TG 62:12

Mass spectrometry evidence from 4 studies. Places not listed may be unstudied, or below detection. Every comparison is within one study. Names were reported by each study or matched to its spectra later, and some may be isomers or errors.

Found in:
- esophageal squamous cell carcinoma cells (Homo sapiens) — 1 study
- monocyte-derived macrophages (Homo sapiens with Mycobacterium tuberculosis) — 1 study
- ovary (Mytilus edulis) — 1 study
- testis (Mytilus edulis) — 1 study
- ocean water column (microbial community) — 1 study